## TG 16:0_18:1_20:0

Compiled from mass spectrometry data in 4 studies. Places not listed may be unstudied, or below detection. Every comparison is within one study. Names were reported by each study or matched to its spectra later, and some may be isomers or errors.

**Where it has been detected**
• seed (Arabidopsis thaliana)  1 study
• blood plasma (Homo sapiens)  1 study
• milk (Mus musculus)  1 study
• liver (Mus musculus)  1 study